## Small molecules in serum from healthy adults, negative-mode LC-MS

Serum from adults with normal kidney function, recruited as controls for a study of anemia in chronic renal failure, was extracted with methanol and profiled by untargeted reverse-phase liquid chromatography–mass spectrometry in negative ionization mode. Negative mode favours acidic compounds such as organic acids, fatty acids, bile acids and sulfated steroids.

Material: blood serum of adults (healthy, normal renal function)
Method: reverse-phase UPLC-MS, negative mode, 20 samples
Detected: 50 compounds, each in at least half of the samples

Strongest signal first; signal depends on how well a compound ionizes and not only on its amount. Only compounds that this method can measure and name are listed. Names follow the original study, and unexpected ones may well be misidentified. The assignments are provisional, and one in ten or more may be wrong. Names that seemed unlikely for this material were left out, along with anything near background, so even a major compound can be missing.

| metabolite | detected in |
| --- | --- |
| Uric acid | 20/20 |
| Citric acid | 20/20 |
| Tyrosine | 20/20 |
| Dehydroepiandrosterone sulfate | 20/20 |
| Gluconic acid | 20/20 |
| 3-Hydroxybutyric acid | 20/20 |
| Chenodeoxycholic acid | 20/20 |
| Glucuronic acid | 20/20 |
| Arginine | 20/20 |
| Hypoxanthine | 20/20 |
| Pyroglutamic acid | 20/20 |
| Glycochenodeoxycholic acid | 20/20 |
| Malic acid | 20/20 |
| Arachidonic acid | 20/20 |
| Palmitic acid | 20/20 |
| Aspartic acid | 20/20 |
| Succinic acid | 20/20 |
| Hydroxyphenyllactic acid | 20/20 |
| Alanine | 20/20 |
| Hexadecanedioic acid | 20/20 |
| Dimethylglycine | 20/20 |
| Indole-3-carboxaldehyde | 20/20 |
| Cystine | 20/20 |
| Glyceric acid | 20/20 |
| 2-Aminoadipic acid | 20/20 |
| Pseudouridine | 20/20 |
| Benzoic acid | 20/20 |
| 9,10-DiHOME | 20/20 |
| Glycocholic acid | 20/20 |
| Nonanoic acid | 20/20 |
| Citrulline | 20/20 |
| Palmitoleic acid | 20/20 |
| 3-Methyl-2-oxobutanoic acid | 20/20 |
| Homoarginine | 20/20 |
| Urocanic acid | 20/20 |
| N-Acetylaspartic acid | 20/20 |
| Myristic acid | 20/20 |
| N-Acetylmethionine | 20/20 |
| Allantoin | 20/20 |
| Imidazolelactic acid | 20/20 |
| alpha-Linolenic acid | 20/20 |
| Arabitol | 20/20 |
| Myristoleic acid | 20/20 |
| Biliverdin | 20/20 |
| Taurodeoxycholic acid | 19/20 |
| 3-Hydroxyphenylacetic acid | 20/20 |
| Gly-Leu | 20/20 |
| Hydrocinnamic acid | 20/20 |
| Inosine | 20/20 |
| Cortisone | 20/20 |

Uric acid, citric acid, tyrosine and the adrenal steroid dehydroepiandrosterone sulfate lead the list, all abundant circulating metabolites. Conjugated and free bile acids, TCA-cycle acids and free fatty acids such as palmitic and arachidonic acid are also prominent. Ranks are ion intensities, which depend on how well each compound ionizes, so they are not direct concentrations.